**Metabolites detected in human feces from adults with functional constipation (LC-MS, negative ion mode)**

Stool samples came from adults with functional constipation, defined by the Rome IV criteria, who were enrolled in a placebo-controlled trial of the probiotic Lactiplantibacillus plantarum Probio87. Samples taken before, after eight weeks of intake and at follow-up, from both trial arms, are considered together here. Metabolites were extracted from frozen stool and profiled by reverse-phase liquid chromatography with high-resolution mass spectrometry in negative ion mode. Feces holds molecules from the diet, the host and the gut microbiota.

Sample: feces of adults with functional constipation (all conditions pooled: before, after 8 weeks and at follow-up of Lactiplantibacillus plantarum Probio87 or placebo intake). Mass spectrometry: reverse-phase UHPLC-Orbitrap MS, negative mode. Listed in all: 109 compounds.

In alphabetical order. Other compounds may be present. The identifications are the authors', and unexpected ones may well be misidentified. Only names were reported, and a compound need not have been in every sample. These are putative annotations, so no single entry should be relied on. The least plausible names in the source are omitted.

- 1,7-Dimethyluric acid
- 1-Methylxanthine
- 2-Hydroxyglutaric acid
- 2-Hydroxyisocaproic acid
- 3-(3,4-Dihydroxyphenyl)lactic acid
- 3-(3-Hydroxyphenyl)propanoic acid
- 3-Hydroxyisovaleric acid
- 3-Hydroxymyristic acid
- 3-Oxocholic acid
- 4-Hydroxyphenylacetylglycine
- 4-Pyridoxic acid
- 7-Ketolithocholic acid
- 9,10-DiHOME
- Ala-Ala
- Ala-Glu
- Ala-Pro
- Allolithocholic acid
- Arachidic acid
- Arachidonic acid
- Asn-Val
- Asp-Thr
- Aspartic acid
- Azelaic acid
- Biotin
- Caffeic acid 3-sulfate
- CAR 12:0
- CAR 4:0
- Cholic acid
- Citric acid
- Cyclo(Leu-Phe)
- Deoxycholic acid
- Deoxyguanosine
- Deoxyinosine
- Deoxyuridine
- Dihomo-gamma-linolenic acid
- Dodecanedioic acid
- Enterodiol
- Enterolactone
- FA 22:4
- FA 22:5
- FA 22:6
- Glu-Glu
- Gluconic acid
- Glucuronic acid
- Glutamic acid
- Glutaric acid
- Gly-Gly
- Gly-Leu
- Gly-Phe
- Gly-Thr
- Glycerophosphoglycerol
- Glycocholic acid
- Glycolithocholic acid
- Heptadecanoic acid
- Hexadecanedioic acid
- His-Val
- Hydroxyphenyllactic acid
- Hypoxanthine
- Inosine
- Ketoleucine
- Leu-His
- Leu-Val
- Lithocholic acid 3-sulfate
- LPE 14:0
- LPE 16:0
- LPE 18:2
- LPG 16:0
- LPG 18:1
- LPI 16:0
- LPI 18:2
- Malic acid
- Maltotriose
- Mannitol
- Myristic acid
- N-Acetylalanine
- N-Acetylaspartic acid
- N-Acetylglutamic acid
- N-Acetylmethionine
- N-Acetylneuraminic acid
- N-Acetylphenylalanine
- N-Acetyltryptophan
- N-Acetyltyrosine
- O-Desmethylangolensin
- p-Cresol sulfate
- Pantothenic acid
- Pentadecanoic acid
- Phe-Ala
- Phe-Val
- Phenylacetylglutamine
- Phosphoethanolamine
- Pseudouridine
- Quinic acid
- Riboflavin
- Stearic acid
- Stercobilinogen
- Suberic acid
- Succinic acid
- Threonic acid
- Thymidine
- Trp-Ile
- Trp-Pro
- Tyr-Pro
- Uric acid
- Urobilin
- Urolithin A
- Vaccenic acid
- Xanthine
- Xanthosine
- Xanthurenic acid

Many of the names are products of gut bacteria. They include secondary bile acids such as deoxycholic acid, allolithocholic acid and 7-ketolithocholic acid, and microbial metabolites of dietary lignans, isoflavones and ellagitannins, namely enterodiol, enterolactone, O-desmethylangolensin and urolithin A. Stercobilinogen and urobilin, bacterial breakdown products of bilirubin, are also detected, along with many short dipeptides.